## Serum metabolites of Yorkshire pigs before liver ablation (LC-MS, negative ion mode)

Blood serum was taken from male Yorkshire pigs one hour before the liver was treated with nanosecond pulsed electric field (nsPEF) ablation. It therefore serves as a pre-procedure baseline. nsPEF delivers ultrashort, high-voltage pulses through needle electrodes and is being developed to destroy tumours in well-vascularized organs such as the liver. Metabolites were profiled by untargeted reverse-phase liquid chromatography–mass spectrometry in negative ion mode.

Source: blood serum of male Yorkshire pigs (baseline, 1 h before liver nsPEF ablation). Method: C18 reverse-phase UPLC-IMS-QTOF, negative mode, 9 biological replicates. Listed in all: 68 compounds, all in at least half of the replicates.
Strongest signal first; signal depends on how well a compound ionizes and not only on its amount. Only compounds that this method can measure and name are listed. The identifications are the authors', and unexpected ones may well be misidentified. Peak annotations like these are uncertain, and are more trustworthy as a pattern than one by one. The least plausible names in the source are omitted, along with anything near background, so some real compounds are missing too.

| compound | seen in |
| --- | --- |
| LPC 16:0 | 9/9 |
| LPC 18:1 | 9/9 |
| LPC 18:0 | 9/9 |
| LPC 20:4 | 9/9 |
| LPC 17:0 | 9/9 |
| LPC 18:2 | 9/9 |
| LPE 20:4 | 9/9 |
| Inosine | 9/9 |
| LPE 18:1 | 9/9 |
| Taurochenodeoxycholic acid | 9/9 |
| LPC 22:5 | 9/9 |
| p-Cresol sulfate | 9/9 |
| PC 18:1_18:1 | 9/9 |
| LPC 20:3 | 9/9 |
| LPC 22:6 | 9/9 |
| LPC O-18:1 | 9/9 |
| LPC O-16:0 | 9/9 |
| Thymidine | 9/9 |
| Indolelactic acid | 9/9 |
| Tryptophan | 9/9 |
| PC 16:0_18:1 | 9/9 |
| Uridine | 9/9 |
| LPC 20:5 | 9/9 |
| PI 18:1_20:4 | 9/9 |
| LPC O-18:0 | 9/9 |
| Indoxyl sulfate | 9/9 |
| Azelaic acid | 9/9 |
| Guanosine | 9/9 |
| PI 16:0_20:3 | 9/9 |
| PI 16:0_20:4 | 9/9 |
| Gluconic acid | 9/9 |
| LPE 22:5 | 9/9 |
| LPA 20:4 | 9/9 |
| LPE 22:4 | 9/9 |
| LPI 20:4 | 9/9 |
| Palmitoleic acid | 9/9 |
| 9-HODE | 9/9 |
| LPA 18:2 | 9/9 |
| N-Acetylneuraminic acid | 9/9 |
| LPE 22:6 | 9/9 |
| LPC 14:0 | 9/9 |
| Cer 18:1;O2/16:0 | 9/9 |
| Oleic acid | 9/9 |
| LPE 16:1 | 9/9 |
| N-Lactoylleucine | 9/9 |
| LPE 20:3 | 9/9 |
| Xanthosine | 9/9 |
| Serine | 9/9 |
| Deoxycholic acid | 7/9 |
| LPC 20:2 | 9/9 |
| 3-Methoxy-4-hydroxyphenylglycol sulfate | 9/9 |
| Catechol sulfate | 9/9 |
| LPA 16:0 | 9/9 |
| Phenylpropionylglycine | 9/9 |
| FA 20:1 | 9/9 |
| 4-Ethylphenyl sulfate | 9/9 |
| Methionine sulfoxide | 9/9 |
| Gly-Pro | 8/9 |
| CAR 4:0 | 9/9 |
| AMP | 9/9 |
| Adenosine | 9/9 |
| Orotic acid | 9/9 |
| CAR 6:0 | 9/9 |
| LPC 20:0 | 9/9 |
| Alanine | 9/9 |
| Ala-Leu | 9/9 |
| 4-Hydroxyphenylacetic acid sulfate | 9/9 |
| Anserine | 9/9 |

Lysophosphatidylcholines lead the list, with the 16:0, 18:1 and 18:0 species well ahead of all others. Gut-microbe-derived metabolites such as p-cresol sulfate, indoxyl sulfate and indolelactic acid are also detected, alongside the bile acid taurochenodeoxycholic acid and nucleosides including inosine, thymidine and uridine.